# Polar liver metabolites across grades of hepatic steatosis in Rhode Island Red hens (Gallus gallus)

Aged laying hens from one population were graded by liver histology as healthy (under 10% lipid droplet area), mild to moderate (10–50%) or severe (over 50%) hepatic steatosis, and typical birds of each grade were profiled. Hepatic steatosis, or fatty liver, is common in caged layers. Water-soluble liver metabolites were quantified by targeted HILIC LC-MS/MS.

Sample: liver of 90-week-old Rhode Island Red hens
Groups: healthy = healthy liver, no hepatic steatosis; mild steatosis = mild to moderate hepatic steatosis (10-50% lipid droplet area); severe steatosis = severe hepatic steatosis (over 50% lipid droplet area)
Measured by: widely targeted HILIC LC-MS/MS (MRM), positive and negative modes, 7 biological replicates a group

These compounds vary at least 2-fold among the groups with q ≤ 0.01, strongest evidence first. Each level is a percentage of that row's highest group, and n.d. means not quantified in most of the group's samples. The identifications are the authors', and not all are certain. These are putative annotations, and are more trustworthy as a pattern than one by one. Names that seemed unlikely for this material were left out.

Metabolite,healthy,mild steatosis,severe steatosis
CAR 4:0,100,13,19
UDP-glucuronic acid,100,12,8
CDP-choline,100,18,9
gamma-Glu-Gln,16,100,37
Pipecolic acid,16,100,91
Tryptophan,33,100,34
GMP,100,32,25
PC 16:0_18:2,27,85,100
Asp-Ala,37,100,26
Hypotaurine,75,100,33
gamma-Glu-Gly,55,100,34
Gly-Pro,29,100,64
Asp-Leu,32,100,37
PE 16:0_20:4,35,74,100
Asp-Val,37,100,46
CAR 2:0,100,38,46
Asp-Ile,42,100,38
ADP,100,46,36
PC 18:0_22:6,37,55,100
Asn-Asp,40,100,40
Asn-Pro,42,100,55

Butyrylcarnitine (CAR 4:0), UDP-glucuronic acid and CDP-choline are highest in healthy liver and much lower at both steatosis grades. Several Asp- and Asn-containing dipeptides and gamma-Glu-Gln peak at the mild grade, while phosphatidylcholines and PE 16:0_20:4 peak in severe steatosis. Fat-laden tissue contains less non-lipid material per unit weight, which can lower water-soluble metabolites on a tissue basis.